# Root metabolites of barren-tolerant versus common wild soybean (Glycine soja) ecotypes under normal potassium

Two ecotypes of wild soybean (Glycine soja) were grown with a normal potassium supply: a common type and a type from barren soils that tolerates potassium deficiency better. Their roots were compared by gas chromatography–mass spectrometry after methoximation and silylation. The two ecotypes are separate wild accessions, so they differ across their whole genetic background and not at a single locus.

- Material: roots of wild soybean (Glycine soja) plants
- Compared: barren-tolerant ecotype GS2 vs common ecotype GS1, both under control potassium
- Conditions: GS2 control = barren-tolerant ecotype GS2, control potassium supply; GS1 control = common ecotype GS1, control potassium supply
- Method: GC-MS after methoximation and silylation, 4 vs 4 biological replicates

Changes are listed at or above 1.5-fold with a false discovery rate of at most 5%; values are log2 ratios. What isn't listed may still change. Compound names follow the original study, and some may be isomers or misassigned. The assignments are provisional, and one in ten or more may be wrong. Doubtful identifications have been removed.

Of 57 compounds compared, 9 were higher and 2 lower in “GS2 control” than in “GS1 control”.

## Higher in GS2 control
- Malonic acid	+4.4
- beta-Alanine	+1.5
- Proline	+1.5
- Isoleucine	+1.3
- Cysteine	+1.1
- 6-Phosphogluconic acid	+0.9
- Glucose 6-phosphate	+0.9
- GABA	+0.9
- Inosine	+0.7

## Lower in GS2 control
- Sucrose	-1.2
- Shikimic acid	-0.7

Malonic acid is about twenty-fold higher in the tolerant ecotype. Proline, beta-alanine, GABA and isoleucine are also higher, together with glucose 6-phosphate and 6-phosphogluconic acid. Sucrose and shikimic acid are lower in the tolerant ecotype.